== Small molecules in whole silkworms (Bombyx mori) on a normal mulberry-leaf diet, negative-ion LC-MS ==

Domestic silkworms were reared on mulberry leaves without added pollutant and used as controls in a study of polychlorinated biphenyl (PCB) exposure. Whole animals were ground and extracted with cold methanol, and the extract was profiled by untargeted reverse-phase liquid chromatography–mass spectrometry in negative-ion mode. The study sampled insects at cocoon spinning, mid-pupa and before adult mating, and these controls are not tied here to one stage.

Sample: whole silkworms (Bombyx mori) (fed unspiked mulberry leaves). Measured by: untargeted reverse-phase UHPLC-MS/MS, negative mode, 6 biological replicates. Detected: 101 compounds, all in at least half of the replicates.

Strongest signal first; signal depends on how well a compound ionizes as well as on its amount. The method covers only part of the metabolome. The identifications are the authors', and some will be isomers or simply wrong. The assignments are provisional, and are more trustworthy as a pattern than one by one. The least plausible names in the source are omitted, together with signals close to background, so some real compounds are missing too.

  alpha-Linolenic acid
  Linoleic acid
  Stearic acid
  Citric acid
  Mannitol
  LPI 18:3
  Glutamine
  Protocatechuic acid
  LPE 18:2
  Malic acid
  Sucrose
  LPE 18:1
  Gluconic acid
  Lauric acid
  Threonic acid
  Adenylosuccinic acid
  9-HODE
  N-Acetylphenylalanine
  Glycerol 3-phosphate
  Succinic acid
  Ribose
  Mannose
  LPS 18:2
  Threonine
  Arachidic acid
  Serine
  LPS 18:1
  Uridine
  IMP
  Cystathionine
  LPG 18:3
  Phosphoserine
  3-Hydroxy-3-methylglutaric acid
  LPG 16:0
  LPI 18:1
  2-Hydroxybutyric acid
  Ornithine
  LPC 18:2
  Allantoin
  GMP
  Trehalose 6-phosphate
  MG 18:1
  2-Isopropylmalic acid
  Pseudouridine
  Cytidine
  UDP-N-acetylglucosamine
  LPI 16:0
  LPC 18:1
  Glutaric acid
  2-Oxoglutaric acid
  Citrulline
  LPG 18:2
  Guanosine
  Glyceric acid
  LPE 16:1
  Dihydroxyacetone phosphate
  LPC 18:0
  2-Oxoadipic acid
  2-Aminoadipic acid
  Xylulose 5-phosphate
  Malonic acid
  UMP
  ADP
  Phenylpyruvic acid
  LPG 18:1
  LPS 18:0
  N-Acetylglucosamine
  CMP
  Gly-Pro
  Isoxanthopterin
  gamma-Glu-Glu
  3-Phosphoglyceric acid
  LPC 16:0
  Asp-Glu
  N-Acetylglutamic acid
  Val-Ser
  Pipecolic acid
  UDP
  LPA 16:1
  CAR 3:0
  3-Hydroxykynurenine
  LPA 16:0
  UDP-glucuronic acid
  5-Hydroxytryptophan
  Deoxycytidine
  Xanthosine
  4-Hydroxyphenyllactic acid
  FMN
  Phenyllactic acid
  Gly-Phe
  dAMP
  gamma-Glu-Leu
  Leu-Ala
  2'-Deoxyinosine
  dCMP
  5-Aminoimidazole-4-carboxamide
  N-Acetyltyrosine
  Asp-Phe
  Tryptophan
  CDP
  FAD

Free fatty acids lead the list, with alpha-linolenic acid highest and linoleic acid next, matching the polyunsaturated fatty acids of a leaf diet. Because whole animals were extracted, plant-derived compounds such as mannitol and protocatechuic acid may partly come from food. Lysophospholipids with 18:3, 18:2 and 18:1 chains are also prominent.